Linolenic acid

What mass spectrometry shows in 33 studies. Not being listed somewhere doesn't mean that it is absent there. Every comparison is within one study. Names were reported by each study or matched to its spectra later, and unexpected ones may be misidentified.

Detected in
  blood plasma (Homo sapiens) — 3 studies
  blood serum (Homo sapiens) — 2 studies
  feces (Mus musculus) — 2 studies
  tuber (Solanum tuberosum) — 2 studies
  shoot (Arabidopsis thaliana) — 1 study
  cultured cells (Chlamydomonas reinhardtii) — 1 study
  leaf (Glycine soja) — 1 study
  seminal plasma (Homo sapiens) — 1 study
  cultured cells (Mesotaenium endlicherianum) — 1 study
  intestinal contents (Micropterus salmoides) — 1 study
  Kupffer cells (Mus musculus) — 1 study
  colon contents (Mus musculus) — 1 study
  liver (Mus musculus) — 1 study
  intestinal contents (Mus musculus) — 1 study
  cecal contents (Mus musculus) — 1 study
  blood plasma (Mus musculus) — 1 study
  leaf (Nicotiana tabacum) — 1 study
  seed (Oryza sativa) — 1 study
  rumen fluid (Ovis aries) — 1 study
  leaf (Pisum sativum) — 1 study
  root (Populus x canescens) — 1 study
  root (Populus x canescens with Paxillus involutus) — 1 study
  cecal contents (Rattus norvegicus) — 1 study
  intestinal contents (Rattus norvegicus) — 1 study
  leaf (Solanum habrochaites) — 1 study
  glandular trichome (Solanum habrochaites) — 1 study
  leaf (Solanum lycopersicum) — 1 study
  feces (Sus scrofa) — 1 study
  grassland soil (microbial community) — 1 study
  rhizosphere soil (microbial community with Nicotiana tabacum with Glycine max) — 1 study

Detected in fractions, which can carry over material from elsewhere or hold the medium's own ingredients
  cultured cells, culture medium (Acinetobacter lwoffii) — 1 study
  Ect1/E6E7 cells, culture medium (Homo sapiens) — 1 study
  Ect1/E6E7 cells, culture medium (Homo sapiens with Acinetobacter lwoffii) — 1 study

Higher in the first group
  Mesotaenium endlicherianum SAG 12.97 cells grown on solid medium; 3 h UV-B vs control light, at 5 h: 1.6-fold (n=3)

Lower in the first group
  roots of Populus x canescens microcuttings grown in vitro on agar; 0.75 mM Pb(NO3)2 vs control medium, non-inoculated plants: 3.4-fold (n=3)